Title: Gly-Lys

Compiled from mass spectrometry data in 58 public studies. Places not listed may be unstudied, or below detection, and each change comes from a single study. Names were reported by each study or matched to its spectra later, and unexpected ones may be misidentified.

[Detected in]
  feces (Homo sapiens): 11 studies
  feces (Mus musculus): 8 studies
  liver (Mus musculus): 6 studies
  liver (Eleutheronema tetradactylum): 2 studies
  intestinal contents (Larimichthys crocea): 2 studies
  intestinal contents (Mus musculus): 2 studies
  cecal contents (Mus musculus): 2 studies
  colon contents (Mus musculus): 2 studies
  intestinal contents (Acrossocheilus fasciatus): 1 study
  salivary gland (Aedes aegypti): 1 study
  fruiting body (Auricularia heimuer): 1 study
  rumen fluid (Capra hircus): 1 study
  visceral mass (Corbicula fluminea): 1 study
  sperm (Crassostrea gigas): 1 study
  oocytes (Crassostrea gigas): 1 study
  hindgut (Cyprinus carpio): 1 study
  hindgut (Cyprinus carpio with Aeromonas hydrophila): 1 study
  cecal contents (Gallus gallus): 1 study
  jejunal contents (Gallus gallus): 1 study
  leaf (Glycine max): 1 study
  seed (Glycine max): 1 study
  stem (Glycine max): 1 study
  cultured cells (Hannaella zeae): 1 study
  cultured cells (Helicobacter pylori): 1 study
  liver (Homo sapiens): 1 study
  saliva (Homo sapiens): 1 study
  intestinal contents (Micropterus salmoides): 1 study
  feces (Mus musculus with Romboutsia ilealis): 1 study
  heart (Mus musculus): 1 study
  hepatocellular carcinoma (Mus musculus): 1 study
  intestinal contents (Mus musculus with Escherichia coli): 1 study
  longissimus dorsi muscle (Oryctolagus cuniculus): 1 study
  liver (Rattus norvegicus): 1 study
  feces (Rattus norvegicus): 1 study
  midgut (Sesamia inferens): 1 study
  intestinal contents (Siniperca chuatsi): 1 study
  mycelium (Verticillium dahliae): 1 study

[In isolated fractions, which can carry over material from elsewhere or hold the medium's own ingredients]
  cultured cells, culture medium (Enterococcus faecium): 1 study

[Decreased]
  intestinal contents of largemouth bass (Micropterus salmoides); dietary Cetobacterium somerae LY-01 vs none, both on a high-fat diet: 1.6-fold (n=6)